Urine metabolites in adults eating ultra-processed versus unprocessed diets in a crossover feeding trial

In an inpatient randomized crossover trial, adults ate ad libitum diets providing either 80% or 0% of energy from ultra-processed food (Nova classification) for two weeks each, with no washout. Urine collected mid-phase and at the end of each phase was profiled by untargeted LC-MS/MS, so each person serves as their own control. Many urinary compounds are conjugated breakdown products of specific foods, flavourings or cooking.

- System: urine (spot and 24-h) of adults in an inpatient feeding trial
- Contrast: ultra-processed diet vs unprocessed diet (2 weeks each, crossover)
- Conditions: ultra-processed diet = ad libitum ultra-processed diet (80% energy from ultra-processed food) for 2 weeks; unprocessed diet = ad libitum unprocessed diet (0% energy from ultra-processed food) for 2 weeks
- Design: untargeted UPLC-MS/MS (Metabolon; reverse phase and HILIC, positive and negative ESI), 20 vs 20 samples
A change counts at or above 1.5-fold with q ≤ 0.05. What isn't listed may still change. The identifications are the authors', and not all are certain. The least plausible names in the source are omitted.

Of 786 compounds compared, 69 were higher and 74 lower in “ultra-processed diet” than in “unprocessed diet”.

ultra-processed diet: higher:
molecule	factor	q
3-Methylcatechol sulfate	37×	1e-13
2,3-Dimethylphenol sulfate	29×	9e-05
4-Vinylguaiacol sulfate	12×	3e-10
4-Vinylphenol sulfate	8.9×	1e-13
N-Acetylpyrraline	8.5×	2e-14
Thymol sulfate	7.5×	2e-06
2-Ethylphenyl sulfate	7.1×	0.0002
Ethyl alpha-glucopyranoside	6.4×	7e-07
4-Ethylguaiacol sulfate	6.3×	2e-06
5-Hydroxy-2-methylpyridine sulfate	5.6×	0.0001
o-Cresol sulfate	5.5×	2e-07
Syringol sulfate	5.3×	8e-08
3-Hydroxypyridine glucuronide	4.3×	0.0003
3-Hydroxy-2-methylpyridine sulfate	4.1×	3e-06
Methyl vanillate sulfate	3.9×	0.0003
Furaneol sulfate	3.7×	4e-14
Vanillic alcohol sulfate	3.4×	9e-06
4-Ethylcatechol sulfate	3.3×	1e-05
4-Ethylphenyl sulfate	3.1×	1e-07
3-Hydroxypyridine sulfate	3×	0.0004
N-Carbamoylalanine	2.9×	4e-06
Ursocholic acid	2.9×	0.003
N-Acetylcadaverine	2.8×	0.0004
Suberic acid	2.8×	9e-07
Theanine	2.8×	3e-05
delta-CEHC	2.7×	0.0002
Imidazolepropionic acid	2.5×	0.0008
Deoxycarnitine	2.5×	0.0003
3-Hydroxyisonicotinic acid	2.4×	0.03
4-Vinylcatechol sulfate	2.4×	0.0003
Anserine	2.4×	0.03
2-Methoxyhydroquinone sulfate	2.4×	2e-06
delta-CEHC glucuronide	2.3×	0.0003
2-Furoylcarnitine	2.3×	0.001
2-Furoylglycine	2.3×	9e-06
Isoeugenol sulfate	2.3×	0.0007
Ectoine	2.3×	0.0007
2,3-Dihydroxypyridine	2.3×	5e-06
Acetylhydroquinone sulfate	2.1×	0.02
Pipecolic acid	2.1×	0.0009
gamma-CEHC glucuronide (tentative)	2.1×	2e-05
Cyclo(Gly-Pro)	2.1×	2e-06
3-S-Cysteinyl-2-methylpropanoic acid (tentative)	2×	0.0003
cis-3,4-Methyleneheptanoylcarnitine	2×	0.0005
Phenyllactic acid	2×	0.004
Carboxymethylarginine	1.9×	3e-06
Methylguanidine	1.9×	0.0002
Vanillic acid	1.8×	0.009
2,3-Dimethylsuccinic acid	1.8×	0.001
Hercynine (tentative)	1.8×	0.008
2-Methoxyhydroquinone glucuronide	1.8×	0.006
2,3-Dihydroxy-3-methylvaleric acid	1.8×	0.0007
Homocitrulline	1.8×	8e-05
gamma-CEHC sulfate	1.8×	0.006
Nonenedioic acid (tentative)	1.8×	0.002
Fructoselysine	1.7×	1e-06
N-Acetylalanine	1.7×	8e-06
gamma-Glu-His	1.7×	0.003
Carnitine	1.6×	0.03
FA 7:1;DC (tentative)	1.6×	0.002
Phe-Gly	1.6×	0.0005
N6-Carboxymethyllysine	1.6×	5e-05
CAR 11:1	1.6×	0.02
6-Hydroxyindole sulfate	1.5×	0.006
N-Acetyl-2-aminooctanoic acid (tentative)	1.5×	0.005

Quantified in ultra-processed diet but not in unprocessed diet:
metabolite	replicates detected
3-Hydroxy-4-methylpyridine sulfate	20/20
2-(4-Hydroxyphenyl)propionic acid	18/20
Glycitein glucuronide (tentative)	17/20
Daidzein	17/20

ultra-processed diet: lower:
molecule	factor	q
Tartaric acid	130×	3e-12
Ascorbic acid	58×	2e-12
Allantoic acid	12×	3e-12
S-Methylmethionine	11×	1e-06
3-Hydroxyphenylacetylglutamine	7.6×	7e-09
3-Hydroxyphenylacetic acid	7.2×	4e-11
3-Hydroxyphenylacetylcarnitine	6.5×	9e-07
3-Hydroxyphenylacetic acid sulfate	5.4×	5e-09
4-Allylphenol sulfate	5×	4e-13
2-Acetamidophenol sulfate	4.6×	9e-08
S-Methylcysteine sulfoxide	4.4×	7e-10
Abscisic acid	4.3×	0.0005
4-Allylpyrocatechol sulfate	3.9×	8e-07
3-Methyladipic acid	3.6×	4e-10
2-Methoxyresorcinol sulfate	3.5×	0.0005
Ethyl maltol sulfate	3.4×	3e-06
N-Methyltaurine	3.4×	8e-05
N-Acetylalliin	3.3×	4e-07
Taurolithocholic acid 3-sulfate	3.3×	1e-05
Sulfolithocholylglycine (tentative)	3.3×	8e-05
Enterolactone sulfate	3.3×	0.0004
Tartronic acid	3.2×	6e-06
2-Isopropylmalic acid	3.1×	2e-05
Phenylpropionylglycine	3×	0.0007
3-(3-Hydroxyphenyl)propionic acid sulfate	3×	2e-06
Pyrogallol	3×	3e-07
3,4-Dihydroxyphenylacetic acid sulfate	2.9×	7e-08
7,8-Dihydroneopterin	2.9×	0.0002
Glyceric acid	2.9×	1e-09
Cinnamoylglycine	2.9×	0.02
3-Hydroxyhippuric acid sulfate	2.9×	0.008
Oxindole-3-acetic acid	2.8×	0.009
Gentisic acid 5-glucoside	2.7×	0.0005
S-Methylcysteine	2.7×	0.009
Dehydroascorbic acid	2.7×	3e-05
m-Coumaric acid sulfate	2.7×	0.0001
Pentonic acid (tentative)	2.6×	2e-06
5-Hydroxyindoleacetic acid	2.6×	2e-09
Eugenol sulfate	2.6×	0.0002
Ethyl beta-D-glucopyranoside	2.6×	0.02
Gentisic acid	2.6×	1e-08
Xylose	2.5×	7e-05
3-Hydroxyhippuric acid	2.5×	0.009
Feruloylquinic acid	2.5×	0.004
Chiro-inositol	2.4×	0.006
1,2,3-Benzenetriol sulfate	2.4×	0.01
Dopamine 3-O-sulfate	2.3×	4e-09
N-Acetylproline	2.3×	7e-05
Dopamine 4-sulfate	2.2×	2e-06
N6,N6,N6-Trimethyllysine	2.2×	6e-09
4-Acetamidobenzoic acid	2.1×	0.01
3-Phosphoglyceric acid	2.1×	0.0002
Ribulose or Xylulose	2.1×	0.0003
11beta-Hydroxyetiocholanolone glucuronide (tentative)	2.1×	0.04
Caffeic acid sulfate	2×	0.0003
scyllo-Inositol	2×	0.0001
Orcinol sulfate	2×	0.005
N-Acetyl-S-allylcysteine	1.9×	0.001
3-Hydroxyacetophenone	1.9×	0.04
2-Aminophenol sulfate	1.9×	0.005
3,4-Dihydroxyphenylacetic acid	1.9×	8e-06
4-Methoxyphenol sulfate	1.9×	0.0002
2,6-Dihydroxybenzoic acid	1.9×	0.004
Oxalic acid	1.8×	0.004
Trimethylamine N-oxide	1.8×	3e-05
Acisoga	1.8×	0.0002
N6,N6-Dimethyllysine	1.7×	0.003
Homovanillic acid sulfate	1.7×	0.01
Galactonic acid	1.6×	0.03
4-Pyridoxic acid	1.6×	1e-08
4-Methylcatechol sulfate	1.6×	0.008
N-Acetylisoputreanine	1.5×	3e-05
Isocitric acid	1.5×	0.001

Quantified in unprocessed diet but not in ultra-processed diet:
metabolite	replicates detected
Sulforaphane-N-acetyl-cysteine	19/20

Higher on the ultra-processed diet are many small phenol and catechol sulfates, Maillard-reaction products such as N-acetylpyrraline, N6-carboxymethyllysine and fructoselysine, and soy isoflavones like daidzein, which were not detected on the unprocessed diet. Lower are markers of fruit and vegetables, including tartaric acid, ascorbic acid, S-methylcysteine sulfoxide, S-methylmethionine, abscisic acid and a sulforaphane conjugate. Many of these differences reflect particular foods on the two menus rather than processing as such.